## Intracellular metabolite changes in young Coscinodiscus radiatus cells exposed to Mameliella culture filtrate

Young Coscinodiscus radiatus cells were kept for three days either in a 0.2 µm filtrate of Mameliella sp. CS4 culture or in fresh amino-acid-supplemented f/2+Si medium. Mameliella is a marine bacterium isolated from diatom cultures. Intracellular metabolites were profiled by LC-MS.

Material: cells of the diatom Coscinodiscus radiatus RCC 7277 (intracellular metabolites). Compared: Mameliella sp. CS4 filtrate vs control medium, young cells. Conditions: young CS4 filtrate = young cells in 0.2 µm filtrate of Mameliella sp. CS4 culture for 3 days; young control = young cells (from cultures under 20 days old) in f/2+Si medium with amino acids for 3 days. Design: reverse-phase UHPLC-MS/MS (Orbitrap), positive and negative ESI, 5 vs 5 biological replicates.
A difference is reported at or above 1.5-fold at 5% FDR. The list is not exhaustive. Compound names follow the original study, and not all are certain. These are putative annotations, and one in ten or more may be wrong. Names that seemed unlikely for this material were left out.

Of 22 compounds tested, 5 were higher and 6 lower in “young CS4 filtrate” than in “young control”.

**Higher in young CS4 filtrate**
Compound	Fold
Glutathione	5.2x
Glutamic acid	3.2x
EPA	2.6x
S-Adenosylhomocysteine	2.5x
Adenosine	2.4x

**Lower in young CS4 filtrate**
Molecule	Fold
CAR 2:0	2.4x
N6-Methyladenosine	2.4x
Methionine	2x
Methionine sulfoxide	2x
2,3-Dihydroxypropane-1-sulfonic acid	2x
Spermidine	1.6x

Glutathione, glutamate, eicosapentaenoic acid, S-adenosylhomocysteine and adenosine are higher in treated cells. Methionine and methionine sulfoxide are lower, as are acetylcarnitine and N6-methyladenosine. Because the filtrate is bacterial spent medium, nutrient depletion may contribute.